## Metabolites annotated in mouse NIH/3T3 fibroblasts by negative-mode reversed-phase LC-MS

Mouse NIH/3T3 fibroblasts, either wild-type or stably overexpressing MAVS, were cultured with or without doxorubicin, and their metabolites were extracted and profiled by untargeted reversed-phase LC-MS in negative ion mode. MAVS is a mitochondrial adaptor protein that relays signals from the viral RNA sensors RIG-I and MDA5 to switch on type I interferon and NF-κB responses. Doxorubicin is an anthracycline that poisons topoisomerase II and damages DNA, and it is used here to drive cells into senescence. The list covers compounds annotated across all four conditions together.

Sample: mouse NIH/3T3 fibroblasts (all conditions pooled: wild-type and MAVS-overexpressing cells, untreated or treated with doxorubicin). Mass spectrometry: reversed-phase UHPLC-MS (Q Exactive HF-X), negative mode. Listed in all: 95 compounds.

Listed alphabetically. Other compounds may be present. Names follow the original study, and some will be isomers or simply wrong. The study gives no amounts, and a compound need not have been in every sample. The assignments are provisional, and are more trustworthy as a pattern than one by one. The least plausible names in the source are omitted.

• 3-Hydroxy-3-methylglutaric acid
• 3-Phosphoglyceric acid
• 4'-Phosphopantothenic acid
• 6-Phosphogluconic acid
• Adenylosuccinic acid
• ADP
• Ala-Glu
• Ala-Leu
• Ala-Phe
• Aspartic acid
• CDP
• CDP-ethanolamine
• Cholesterol sulfate
• Citric acid
• CMP
• dAMP
• dCMP
• Deoxyguanosine
• Deoxyinosine
• Deoxyuridine
• Dephospho-CoA
• dTMP
• dUMP
• FA 20:2
• FA 24:1
• FMN
• Folic acid
• Fructose 6-phosphate
• GDP-fucose
• GDP-mannose
• Glu-Lys
• Glucosamine 6-phosphate
• Glutamic acid
• Gly-Gly
• Gly-Leu
• Gly-Phe
• Gly-Val
• Glycerophosphoglycerol
• Glycerophosphoinositol
• Guanine
• Heptadecanoic acid
• Hypoxanthine
• Ile-Gln
• Ile-Gly
• Ile-Leu
• Ile-Pro
• IMP
• Isoleucine
• Leu-Asn
• Leu-Asp
• Leu-Met
• Leu-Trp
• Leu-Tyr
• LPA
• LPA 16:0
• LPE 16:0
• LPE 18:0
• LPE 22:5
• LPE 22:6
• LPE P-16:0
• LPE P-18:1
• LPI
• LPI 16:0
• Lys-Tyr
• Lysine
• Malic acid
• Myristic acid
• N-Acetylalanine
• N-Acetylglucosamine 1-phosphate
• N-Acetylglutamic acid
• N6-Acetyllysine
• Nicotinic acid mononucleotide
• Ornithine
• Pantetheine
• Phosphoenolpyruvic acid
• Pro-Ala
• Pro-Asn
• Pro-Met
• Pro-Trp
• Pseudouridine
• Pyroglutamic acid
• Ribose 5-phosphate
• S-Adenosylhomocysteine
• SAICAR
• Sedoheptulose 7-phosphate
• Succinyladenosine
• Threonine
• Thymidine
• UDP
• UDP-galactose
• UDP-N-acetylgalactosamine
• UMP
• Uridine
• Xanthine
• Xanthosine 5'-monophosphate

Negative mode picks up many phosphorylated intermediates, including nucleotides and deoxynucleotides of purine and pyrimidine metabolism, sugar phosphates from glycolysis and the pentose phosphate pathway, and nucleotide sugars such as UDP-galactose and GDP-mannose used in glycosylation. Several lysophospholipids and short dipeptides also appear. Dipeptide and isomeric amino acid names (leucine versus isoleucine, for example) come from spectral library matching and may not distinguish closely related isomers.